## LacCer 18:1;O2/24:0

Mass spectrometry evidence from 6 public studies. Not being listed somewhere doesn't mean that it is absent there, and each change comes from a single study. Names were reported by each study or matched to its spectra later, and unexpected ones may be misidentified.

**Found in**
- blood plasma (Homo sapiens); 2 studies
- blood serum (Homo sapiens); 2 studies
- lung (Canis lupus familiaris); 1 study
- lung (Canis lupus familiaris with Toxocara canis); 1 study
- breast cancer cell lines (Homo sapiens); 1 study